## Rhamnose

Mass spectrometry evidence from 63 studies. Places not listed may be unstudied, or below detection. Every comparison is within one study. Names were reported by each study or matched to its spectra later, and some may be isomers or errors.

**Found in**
feces (Homo sapiens) — 9 studies
feces (Mus musculus) — 9 studies
blood plasma (Homo sapiens) — 3 studies
seed (Arabidopsis thaliana) — 2 studies
cecal contents (Mus musculus) — 2 studies
intestinal contents (Mus musculus) — 2 studies
whole plant (Arabidopsis thaliana) — 1 study
leaf (Avena sativa) — 1 study
rumen fluid (Bos taurus) — 1 study
leaf (Bougainvillea spectabilis) — 1 study
leaf (Camellia sinensis) — 1 study
rumen fluid (Capra hircus) — 1 study
needle (Cryptomeria fortunei) — 1 study
leaf (Cucumis sativus) — 1 study
hypocotyl (Cucurbita moschata) — 1 study
fruit (Fragaria x ananassa) — 1 study
cecal contents (Gallus gallus) — 1 study
fruit peel (Garcinia mangostana) — 1 study
fruit flesh (Garcinia mangostana) — 1 study
blood serum (Homo sapiens) — 1 study
saliva (Homo sapiens) — 1 study
urine (Homo sapiens) — 1 study
leaf (Kandelia obovata) — 1 study
bud (Lycium barbarum) — 1 study
root (Medicago sativa) — 1 study
blood plasma (Mus musculus) — 1 study
colon contents (Mus musculus) — 1 study
colonic contents (Ovis aries) — 1 study
leaf (Piper sarmentosum) — 1 study
flower (Piper sarmentosum) — 1 study
fruit (Piper sarmentosum) — 1 study
root (Piper sarmentosum) — 1 study
stem (Piper sarmentosum) — 1 study
leaf (Pisum sativum) — 1 study
phloem (Populus tremula) — 1 study
cambium (Populus tremula) — 1 study
expanding xylem (Populus tremula) — 1 study
mature xylem (Populus tremula) — 1 study
cultured cells (Pseudomonas aeruginosa) — 1 study
cecal contents (Rattus norvegicus) — 1 study
feces (Rattus norvegicus) — 1 study
leaf (Solanum lycopersicum) — 1 study
root tip (Solanum lycopersicum) — 1 study
feces (Taeniopygia guttata) — 1 study
grain flour (Triticum aestivum) — 1 study
rhizosphere (microbial community) — 1 study
rhizosphere soil (microbial community) — 1 study
rhizosphere soil (microbial community with Carthamus tinctorius) — 1 study
agricultural soil (microbial community) — 1 study
rhizosphere soil (microbial community with Arachis hypogaea) — 1 study

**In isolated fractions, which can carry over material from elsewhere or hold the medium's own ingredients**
root exudate, root exudates (Achillea millefolium) — 1 study
root exudate, root exudates (Alopecurus pratensis) — 1 study
root exudate, root exudates (Arrhenatherum elatius) — 1 study
root exudate, root exudates (Dactylis glomerata) — 1 study
root exudate, root exudates (Galium mollugo) — 1 study
root exudate, root exudates (Galium verum) — 1 study
root exudate, root exudates (Lolium perenne) — 1 study
root exudate, root exudates (Plantago lanceolata) — 1 study
root exudate, root exudates (Poa pratensis) — 1 study
root exudate, root exudates (Ranunculus acris) — 1 study

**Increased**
inflammatory bowel disease vs healthy controls, in human feces: 2.3x (n=43)
56 days (pod filling) vs 42 days (flowering), uninoculated, in youngest fully developed leaves of pea (Pisum sativum cv. Finale) plants grown under phosphate deficiency: 3.2x (n=6)
tobacco–safflower rotation at Longpan vs soybean–safflower rotation at Chenghai, in rhizosphere soil of flowering safflower (Carthamus tinctorius) in field plots in Yunnan: 3.5x (n=6)
1 d rewatering after drought vs drought, cultivar Ganon 3, in roots of alfalfa (Medicago sativa) seedlings: 5.9x (n=6)
5 d rewatering after drought vs drought, cultivar Ganon 3, in roots of alfalfa (Medicago sativa) seedlings: 11x (n=6)
7 d drought vs well watered, cultivar WL168, in roots of alfalfa (Medicago sativa) seedlings: 2.1x (n=6)
1 d rewatering after drought vs drought, cultivar WL168, in roots of alfalfa (Medicago sativa) seedlings: 4x (n=6); this study has 2 more such comparisons

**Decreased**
7 d drought vs well watered, cultivar Ganon 3, in roots of alfalfa (Medicago sativa) seedlings: 1.9x (n=6)

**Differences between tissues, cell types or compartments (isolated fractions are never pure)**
root tip vs leaf, control plants, in Solanum lycopersicum: 3x higher (n=6)